**1-Methyl-5-imidazolelactic acid**

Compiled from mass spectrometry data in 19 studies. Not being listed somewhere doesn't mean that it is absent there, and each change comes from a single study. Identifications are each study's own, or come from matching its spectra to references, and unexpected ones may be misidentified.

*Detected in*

- blood plasma (Homo sapiens) [5 studies]
- blood serum (Mus musculus) [3 studies]
- blood serum (Homo sapiens) [2 studies]
- feces (Homo sapiens) [2 studies]
- breast milk (Homo sapiens) [2 studies]
- urine (Homo sapiens) [1 study]
- patient-derived xenograft tumor (Homo sapiens with Mus musculus) [1 study]
- breast tumor (Homo sapiens) [1 study]
- glioblastoma xenograft (Homo sapiens with Mus musculus) [1 study]
- cecal contents (Mus musculus) [1 study]
- blood plasma (Mus musculus) [1 study]
- placenta (Mus musculus) [1 study]
- fetal serum (Mus musculus) [1 study]
- striatum (Mus musculus) [1 study]
- brain (Mus musculus) [1 study]
- liver (Mus musculus) [1 study]
- feces (Mus musculus) [1 study]
- blood serum (Sus scrofa) [1 study]

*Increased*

- calorie restriction (fasted overnight) vs ad libitum feeding (not fasted) [blood serum of 87-week-old female C57BL/6J mice]: 1.5x (n=8)
- calorie restriction in two meals (fasted overnight) vs ad libitum feeding (not fasted) [blood serum of 87-week-old female C57BL/6J mice]: 1.7x (n=8)
- antibiotic treatment vs untreated [feces of female C57BL/6J mice]: 2.1x (n=8)

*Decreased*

- postnatal day 56 vs postnatal day 21, vehicle-treated [liver of C57BL/6 mice]: 1.5x (n=6)